Retinal

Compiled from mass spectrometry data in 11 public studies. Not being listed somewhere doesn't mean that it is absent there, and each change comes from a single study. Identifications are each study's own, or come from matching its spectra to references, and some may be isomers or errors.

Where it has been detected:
- liver (Mus musculus): 3 studies
- blood plasma (Homo sapiens): 2 studies
- blood serum (Homo sapiens): 2 studies
- blood serum (Mus musculus): 2 studies
- lung (Mus musculus): 1 study
- fetal serum (Mus musculus): 1 study
- blood serum (Sus scrofa): 1 study

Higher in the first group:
- postnatal day 56 vs postnatal day 21, vehicle-treated, in liver of C57BL/6 mice: 4.4× (n=6)